PE P-16:0_20:3

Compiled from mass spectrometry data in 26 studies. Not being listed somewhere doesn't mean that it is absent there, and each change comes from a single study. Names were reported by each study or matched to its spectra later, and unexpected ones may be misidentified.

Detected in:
HCT116 cells (Homo sapiens): 1 study
iPSC-derived brain organoids (Homo sapiens): 1 study
colorectal tumor (Homo sapiens): 1 study
blood plasma (Homo sapiens): 1 study
HEC-1-B cells (Homo sapiens): 1 study
786-O xenograft tumor (Homo sapiens with Mus musculus): 1 study
cortical organoids (Homo sapiens): 1 study
saliva (Homo sapiens): 1 study
urine (Homo sapiens): 1 study
meningioma (Homo sapiens): 1 study
OVCAR-8 cells (Homo sapiens): 1 study
cerebral cortex (Homo sapiens): 1 study
corpus callosum (Homo sapiens): 1 study
PANC-1 cells (Homo sapiens): 1 study
SW1990 cells (Homo sapiens): 1 study
breast cancer cell lines (Homo sapiens): 1 study
BV-2 cells (Mus musculus): 1 study
skin wound (Mus musculus): 1 study
skin (Mus musculus): 1 study
colon (Mus musculus): 1 study
C2C12 cells (Mus musculus): 1 study
brain (Mus musculus): 1 study
heart (Mus musculus): 1 study
cerebral cortex (Mus musculus): 1 study
alveolar macrophages (Mus musculus): 1 study
liver (Mus musculus): 1 study
skeletal muscle satellite cells (Ovis aries): 1 study
blubber (Tursiops truncatus): 1 study

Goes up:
insulin adipogenic induction vs uninduced — cultured skeletal muscle satellite cells isolated from longissimus dorsi of 1-day-old Hu sheep — 1.8-fold (n=6)

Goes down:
MMD knockout vs non-targeting control — human OVCAR-8 ovarian carcinoma cells — 3-fold (n=3)